**TG 16:0_32:0**

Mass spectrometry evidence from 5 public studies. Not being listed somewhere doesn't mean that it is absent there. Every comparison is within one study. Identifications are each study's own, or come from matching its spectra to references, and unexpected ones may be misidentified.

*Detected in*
N/TERT-1 cells (Homo sapiens): 1 study
786-O xenograft tumor (Homo sapiens with Mus musculus): 1 study
blood serum (Homo sapiens): 1 study
blood plasma (Homo sapiens): 1 study
EO771 cells (Mus musculus): 1 study

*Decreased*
palmitoleic acid (5 µM, 2 days) vs DMSO, in mouse EO771 breast cancer cells: 4.1-fold (n=3)